Metabolites in thalli of the liverwort Riccia bifurca from biological soil crust

Riccia bifurca is a small, forking thalloid liverwort of the family Ricciaceae typical of open, disturbed soils. Thalli collected in the field in southern Sweden were washed, frozen and extracted with aqueous methanol, then analysed by untargeted negative-mode LC-MS with automated annotation of fragment spectra.

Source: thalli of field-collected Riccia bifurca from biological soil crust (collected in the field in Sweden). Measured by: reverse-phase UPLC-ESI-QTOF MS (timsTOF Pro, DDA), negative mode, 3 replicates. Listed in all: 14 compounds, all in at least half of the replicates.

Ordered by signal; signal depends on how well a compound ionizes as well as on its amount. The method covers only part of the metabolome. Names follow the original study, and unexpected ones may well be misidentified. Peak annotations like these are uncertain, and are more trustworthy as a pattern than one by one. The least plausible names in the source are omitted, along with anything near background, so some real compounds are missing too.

Rank	Compound
1	gamma-Glu-Glu
2	Malic acid
3	Pyroglutamic acid
4	Luteolin 7,3'-diglucuronide
5	Apigenin 7-glucuronide
6	Asparagine
7	Glutamine
8	LPE 20:5
9	Citrulline
10	Uridine
11	Pyruvic acid
12	FA 18:1
13	LPE 18:0
14	Riboflavin

Gamma-glutamylglutamate is the strongest named signal, with pyroglutamic acid, which can form from glutamine and glutamyl compounds, also high. Flavone glucuronides of luteolin and apigenin are present, as are nitrogen-rich amino acids such as citrulline, glutamine and asparagine.